Title: UDP-N-acetylmuramic acid

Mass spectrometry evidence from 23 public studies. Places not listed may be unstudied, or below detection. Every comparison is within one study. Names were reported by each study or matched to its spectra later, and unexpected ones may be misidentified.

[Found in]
cultured cells (Staphylococcus aureus); 3 studies
cultured cells (Microcystis aeruginosa); 2 studies
cultured cells (Acidithiobacillus ferrooxidans); 1 study
cultured cells (Aeromonas veronii); 1 study
cultured cells (Bacillus siamensis); 1 study
cultured cells (Escherichia coli); 1 study
cultured cells (Helicobacter pylori); 1 study
cultured cells (Klebsiella pneumoniae); 1 study
cultured cells (Nostoc sp.); 1 study
cultured cells (Pasteurella multocida); 1 study
cultured cells (Proteus mirabilis); 1 study
cultured cells (Pseudomonas aeruginosa); 1 study
cultured cells (Pseudomonas protegens); 1 study
cultured cells (Pseudomonas umsongensis); 1 study
cultured cells (Roseovarius nubinhibens); 1 study

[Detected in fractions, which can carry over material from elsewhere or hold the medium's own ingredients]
cultured cells, culture medium (Akkermansia muciniphila); 1 study
cultured cells, extracellular vesicles (Alicyclobacillus acidoterrestris); 1 study
cultured cells, extracellular vesicles (Bacillus subtilis); 1 study
cultured cells, outer membrane vesicles (Escherichia coli); 1 study
cultured cells, outer membrane vesicles (Lactococcus lactis); 1 study

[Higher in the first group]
Streptococcus suis ATCC 700794 cells grown in Todd-Hewitt broth to exponential phase | tylosin-selected macrolide-resistant strain vs sensitive parent strain | 20-fold (n=6)